**Shoot metabolites of Lotus corniculatus var. San Gabriel under gradual NaCl stress**

Lotus corniculatus (birdsfoot trefoil) is a cultivated forage legume that is sensitive to salt. Plants in soil received nutrient solution with NaCl raised stepwise to 50, 100 and then 150 mM at 4-day intervals from day 8 after imbibition. Controls received no salt. Whole shoots were collected at 32 days, and their polar extracts were derivatized and analysed by GC-TOF-MS.

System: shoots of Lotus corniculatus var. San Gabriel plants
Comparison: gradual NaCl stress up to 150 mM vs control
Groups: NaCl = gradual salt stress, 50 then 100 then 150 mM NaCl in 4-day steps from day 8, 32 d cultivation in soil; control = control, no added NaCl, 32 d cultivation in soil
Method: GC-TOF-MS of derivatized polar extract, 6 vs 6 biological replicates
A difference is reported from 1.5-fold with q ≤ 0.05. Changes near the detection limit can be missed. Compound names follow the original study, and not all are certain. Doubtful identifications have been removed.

Of 43 compounds compared, 4 were higher and 10 lower in “NaCl” than in “control”.

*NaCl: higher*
Serine [3.9x, 6/6 agree]
Glycerophosphoglycerol [2.9x, 6/6 agree]
Sucrose [1.9x, 6/6 agree]
Erythritol [1.6x, 6/6 agree]

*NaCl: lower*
Citric acid [3.2x, 6/6 agree]
3-Hydroxy-3-methylglutaric acid [2.8x, 2/2 agree]
Threonic acid [2.6x, 6/6 agree]
Erythronic acid [2.3x, 6/6 agree]
Putrescine [2.1x, 6/6 agree]
Galactinol [1.9x, 6/6 agree]
Glucose [1.8x, 6/6 agree]
Galactaric acid [1.8x, 6/6 agree]
beta-Alanine [1.7x, 6/6 agree]
Threonic acid 1,4-lactone [1.6x, 6/6 agree]

Under salt, serine rises most strongly, alongside glycerophosphoglycerol and sucrose. Citric acid and the ascorbate-derived threonic and erythronic acids fall, and so do putrescine and galactinol.